# Lactodifucotetraose

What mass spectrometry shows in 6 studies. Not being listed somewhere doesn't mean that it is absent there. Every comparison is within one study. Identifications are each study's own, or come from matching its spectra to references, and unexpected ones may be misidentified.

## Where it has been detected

- breast milk (Homo sapiens)  3 studies
- colostrum (Homo sapiens)  1 study
- feces (Homo sapiens)  1 study
- meconium (Homo sapiens)  1 study